LPC 16:0 (entries 1 to 223 of 671)

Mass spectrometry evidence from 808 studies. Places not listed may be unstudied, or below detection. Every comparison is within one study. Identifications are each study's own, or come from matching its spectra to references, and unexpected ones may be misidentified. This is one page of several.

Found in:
  blood serum (Homo sapiens) [53 studies]
  blood plasma (Homo sapiens) [52 studies]
  feces (Mus musculus) [48 studies]
  blood serum (Mus musculus) [46 studies]
  liver (Mus musculus) [34 studies]
  feces (Homo sapiens) [32 studies]
  blood serum (Rattus norvegicus) [17 studies]
  cecal contents (Mus musculus) [12 studies]
  blood plasma (Mus musculus) [11 studies]
  heart (Mus musculus) [11 studies]
  colon contents (Mus musculus) [8 studies]
  brain (Mus musculus) [8 studies]
  rumen fluid (Bos taurus) [7 studies]
  blood plasma (Bos taurus) [6 studies]
  colon (Mus musculus) [5 studies]
  blood plasma (Rattus norvegicus) [5 studies]
  feces (Rattus norvegicus) [5 studies]
  liver (Rattus norvegicus) [5 studies]
  cultured cells (Saccharomyces cerevisiae) [5 studies]
  blood serum (Sus scrofa) [5 studies]
  leaf (Arabidopsis thaliana) [4 studies]
  blood serum (Bos taurus) [4 studies]
  cecal contents (Gallus gallus) [4 studies]
  saliva (Homo sapiens) [4 studies]
  breast milk (Homo sapiens) [4 studies]
  intestinal contents (Mus musculus) [4 studies]
  hippocampus (Mus musculus) [4 studies]
  cecal contents (Rattus norvegicus) [4 studies]
  root (Arabidopsis thaliana) [3 studies]
  blood serum (Gallus gallus) [3 studies]
  HCT116 cells (Homo sapiens) [3 studies]
  gastrocnemius muscle (Mus musculus) [3 studies]
  blood plasma (Sus scrofa) [3 studies]
  feces (Sus scrofa) [3 studies]
  bloodstream form (Trypanosoma brucei) [3 studies]
  shoot (Arabidopsis thaliana) [2 studies]
  leaf (Arabidopsis thaliana with Pseudomonas syringae) [2 studies]
  feces (Bos taurus) [2 studies]
  milk (Bos taurus) [2 studies]
  rectal contents (Bos taurus) [2 studies]
  leaf (Camellia sinensis) [2 studies]
  cultured cells (Candida albicans) [2 studies]
  rumen fluid (Capra hircus) [2 studies]
  blood serum (Capra hircus) [2 studies]
  head (Drosophila melanogaster) [2 studies]
  liver (Eleutheronema tetradactylum) [2 studies]
  HEK293 cells (Homo sapiens) [2 studies]
  blood (Homo sapiens) [2 studies]
  Huh7 cells (Homo sapiens) [2 studies]
  semen (Homo sapiens) [2 studies]
  colon (Homo sapiens) [2 studies]
  HepG2 cells (Homo sapiens) [2 studies]
  seminal plasma (Homo sapiens) [2 studies]
  skeletal muscle (Homo sapiens) [2 studies]
  breast cancer cell lines (Homo sapiens) [2 studies]
  A549 cells (Homo sapiens) [2 studies]
  urine (Homo sapiens) [2 studies]
  AGS cells (Homo sapiens) [2 studies]
  tear fluid (Homo sapiens) [2 studies]
  intestinal contents (Larimichthys crocea) [2 studies]
  blood plasma (Macaca mulatta with Plasmodium knowlesi) [2 studies]
  bone marrow-derived dendritic cells (Mus musculus) [2 studies]
  lung (Mus musculus) [2 studies]
  striatum (Mus musculus) [2 studies]
  testis (Mus musculus) [2 studies]
  tumor-associated macrophages (Mus musculus) [2 studies]
  RAW264.7 cells (Mus musculus) [2 studies]
  skeletal muscle (Mus musculus) [2 studies]
  kidney (Mus musculus) [2 studies]
  cerebral cortex (Mus musculus) [2 studies]
  quadriceps muscle (Mus musculus) [2 studies]
  leaf (Nicotiana tabacum) [2 studies]
  grain (Oryza sativa) [2 studies]
  longissimus dorsi muscle (Ovis aries) [2 studies]
  blood serum (Ovis aries) [2 studies]
  esophagus (Rattus norvegicus) [2 studies]
  leaf (Solanum tuberosum) [2 studies]
  biceps femoris muscle (Sus scrofa) [2 studies]
  colon contents (Sus scrofa) [2 studies]
  larva (Thitarodes xiaojinensis with Ophiocordyceps sinensis) [2 studies]
  mycelium (Verticillium dahliae) [2 studies]
  leaf (Zea mays) [2 studies]
  coral fragment (Acropora digitifera) [1 study]
  intestinal contents (Acrossocheilus fasciatus) [1 study]
  salivary gland (Aedes aegypti) [1 study]
  skin (Ahaetulla prasina) [1 study]
  leaf (Amaranthus caudatus) [1 study]
  seed (Amaranthus caudatus) [1 study]
  leaf (Amaranthus cruentus) [1 study]
  seed (Amaranthus cruentus) [1 study]
  leaf (Amaranthus hypochondriacus) [1 study]
  seed (Amaranthus hypochondriacus) [1 study]
  skin (Anas platyrhynchos) [1 study]
  feces (Andrias davidianus) [1 study]
  whole body (Anopheles coluzzii with Plasmodium falciparum) [1 study]
  whole organism (Aphis gossypii) [1 study]
  abdomen (Apis mellifera) [1 study]
  liver (Aquarana catesbeiana) [1 study]
  seed (Arabidopsis thaliana) [1 study]
  leaf (Arabidopsis thaliana with Botrytis cinerea) [1 study]
  whole plant (Arabidopsis thaliana) [1 study]
  seedling (Arabidopsis thaliana) [1 study]
  rosette (Arabidopsis thaliana) [1 study]
  leaf (Arachis hypogaea) [1 study]
  leaf (Arrhenatherum elatius) [1 study]
  fine root (Arrhenatherum elatius) [1 study]
  mycelium (Aspergillus fumigatus) [1 study]
  polyp (Aurelia coerulea) [1 study]
  polyp (Aurelia coerulea with Bacillus paramycoides) [1 study]
  fruiting body (Auricularia heimuer) [1 study]
  leaf (Avena sativa) [1 study]
  grain (Avena sativa) [1 study]
  coelomic fluid (Azumapecten farreri) [1 study]
  taproot (Beta vulgaris) [1 study]
  brain (Bombus terrestris) [1 study]
  hemolymph (Bombus terrestris) [1 study]
  wing (Bombyx mori) [1 study]
  whole organism (Bombyx mori) [1 study]
  BmN cells (Bombyx mori) [1 study]
  Malpighian tubules (Bombyx mori) [1 study]
  liver (Bos grunniens) [1 study]
  rumen fluid (Bos grunniens) [1 study]
  milk (Bos grunniens) [1 study]
  jejunum (Bos grunniens) [1 study]
  jejunum (Bos grunniens with Escherichia coli) [1 study]
  jejunum (Bos grunniens with Escherichia coli with Pediococcus pentosaceus) [1 study]
  jejunal contents (Bos taurus) [1 study]
  colostrum (Bos taurus) [1 study]
  mammary epithelial cells (Bos taurus) [1 study]
  leaf (Bougainvillea spectabilis) [1 study]
  root (Brassica rapa) [1 study]
  leaf (Bromus erectus) [1 study]
  fine root (Bromus erectus) [1 study]
  milk (Bubalus bubalis) [1 study]
  whole organism (Caenorhabditis elegans) [1 study]
  young adult (Caenorhabditis elegans) [1 study]
  copepodite (Calanus helgolandicus with Calanus finmarchicus) [1 study]
  leaf (Camellia lanceoleosa) [1 study]
  root (Camellia lanceoleosa) [1 study]
  stem (Camellia lanceoleosa) [1 study]
  flower (Camellia lanceoleosa) [1 study]
  seed coat (Camellia lanceoleosa) [1 study]
  seed kernel (Camellia lanceoleosa) [1 study]
  tea infusion (Camellia sinensis) [1 study]
  seed (Camellia weiningensis) [1 study]
  milk (Camelus bactrianus) [1 study]
  cultured cells (Candida glabrata) [1 study]
  ovary (Canis lupus familiaris) [1 study]
  blood serum (Canis lupus familiaris) [1 study]
  blood plasma (Canis lupus familiaris) [1 study]
  liver (Canis lupus familiaris) [1 study]
  lung (Canis lupus familiaris) [1 study]
  lung (Canis lupus familiaris with Toxocara canis) [1 study]
  inflorescence (Cannabis sativa) [1 study]
  blood plasma (Capra hircus) [1 study]
  semen (Capra hircus) [1 study]
  skeletal muscle (Capra hircus) [1 study]
  liver (Capra hircus) [1 study]
  rectal contents (Capra hircus) [1 study]
  milk (Capra hircus) [1 study]
  ovary (Capra hircus) [1 study]
  uterus (Capra hircus) [1 study]
  pericarp (Capsicum annuum) [1 study]
  seed (Capsicum annuum) [1 study]
  placenta (Capsicum annuum) [1 study]
  fruit stalk (Capsicum annuum) [1 study]
  shoot apical meristem (Carica papaya) [1 study]
  antler tip mesenchyme (Cervus nippon) [1 study]
  cultured cells (Chaetoceros tenuissimus) [1 study]
  seed (Chenopodium album) [1 study]
  seed (Chenopodium formosanum) [1 study]
  seed (Chenopodium quinoa) [1 study]
  leaf (Chimonobambusa quadrangularis) [1 study]
  cultured cells (Chlorella) [1 study]
  cultured cells (Chromochloris zofingiensis) [1 study]
  plant-based burger (Cicer arietinum with Beta vulgaris with Daucus carota with Allium cepa with Allium sativum with Avena sativa with Manihot esculenta) [1 study]
  fruit pith (Citrus reticulata) [1 study]
  pistil (Clematis) [1 study]
  seed (Coffea arabica) [1 study]
  visceral mass (Corbicula fluminea) [1 study]
  cultured cells (Coscinodiscus granii) [1 study]
  cultured cells (Coscinodiscus granii with Lagenisma coscinodisci) [1 study]
  sperm (Crassostrea gigas) [1 study]
  oocytes (Crassostrea gigas) [1 study]
  CHO cells (Cricetulus griseus) [1 study]
  intestinal contents (Cyprinus carpio) [1 study]
  hindgut (Cyprinus carpio) [1 study]
  hindgut (Cyprinus carpio with Aeromonas hydrophila) [1 study]
  mycelium (Cytospora chrysosperma) [1 study]
  xylem (Dalbergia odorifera) [1 study]
  larva (Danio rerio) [1 study]
  intestine (Danio rerio) [1 study]
  kidney marrow (Danio rerio) [1 study]
  mycelium (Diaporthe nobilis with Bacillus velezensis) [1 study]
  tuber (Dioscorea polystachya) [1 study]
  bulbil (Dioscorea polystachya) [1 study]
  whole adult (Drosophila melanogaster) [1 study]
  carcass (Drosophila melanogaster) [1 study]
  whole body (Drosophila melanogaster) [1 study]
  intestine (Eleutheronema tetradactylum) [1 study]
  epidermis (Epinephelus fuscoguttatus x Epinephelus lanceolatus) [1 study]
  milk (Equus asinus) [1 study]
  milk (Equus caballus) [1 study]
  floral nectar (Eriobotrya japonica) [1 study]
  honey (Eriobotrya japonica) [1 study]
  hepatopancreas (Eriocheir sinensis) [1 study]
  cultured cells (Euglena gracilis) [1 study]
  blood serum (Felis catus) [1 study]
  feces (Felis catus) [1 study]
  leaf (Festuca rubra) [1 study]
  fine root (Festuca rubra) [1 study]
  fruit (Fragaria x ananassa) [1 study]
  fruit (Fragaria × ananassa) [1 study]
  mycelium (Fusarium oxysporum) [1 study]
  leaf (Galium mollugo) [1 study]
  fine root (Galium mollugo) [1 study]
  blood plasma (Gallus gallus) [1 study]
  breast muscle (Gallus gallus) [1 study]
  cecum (Gallus gallus) [1 study]
  jejunal contents (Gallus gallus) [1 study]
  subcutaneous adipose tissue (Gallus gallus domesticus) [1 study]
  tuber (Gastrodia elata with Heyndrickxia coagulans) [1 study]
  leaf (Geranium pratense) [1 study]